## TG 22:5_34:2

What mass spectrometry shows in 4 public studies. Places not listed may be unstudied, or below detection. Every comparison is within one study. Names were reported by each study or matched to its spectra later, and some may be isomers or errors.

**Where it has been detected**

• blood serum (Homo sapiens) | 1 study
• blood plasma (Homo sapiens) | 1 study
• breast cancer cell lines (Homo sapiens) | 1 study
• EO771 cells (Mus musculus) | 1 study

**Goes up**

• mouse EO771 breast cancer cells; palmitoleic acid (5 µM, 2 days) vs DMSO: 33× (n=3)